# Metabolites identified in cultured human cells from a radiation-induced cardiomyocyte senescence study

Cultured human cells used to model cardiomyocyte senescence after radiation were extracted with 80% aqueous methanol. The extracts were surveyed by untargeted reverse-phase liquid chromatography–mass spectrometry in both ion modes. The study centres on SIRT5, a mitochondrial sirtuin that removes succinyl groups from lysines, and on HADHB, an enzyme of fatty acid β-oxidation. Control, irradiated and a third treatment group are listed together here, so the page shows only which compounds were identified.

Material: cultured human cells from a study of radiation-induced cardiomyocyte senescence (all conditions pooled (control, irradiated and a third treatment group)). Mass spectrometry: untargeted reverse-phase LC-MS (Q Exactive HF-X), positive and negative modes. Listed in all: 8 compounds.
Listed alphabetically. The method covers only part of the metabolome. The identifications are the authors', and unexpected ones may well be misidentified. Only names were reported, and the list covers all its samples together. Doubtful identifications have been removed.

CAR 2:0
Creatinine
Phenylalanine
Proline
Pyridoxal
Thiamine
Tyrosine
Valine

Half of the names are amino acids (phenylalanine, tyrosine, valine, proline), alongside acetylcarnitine (CAR 2:0), a short-chain carrier linked to mitochondrial fatty acid handling, and creatinine. Pyridoxal and thiamine are B vitamins that are also ingredients of standard culture media, so some of their signal may come from residual medium rather than from the cells.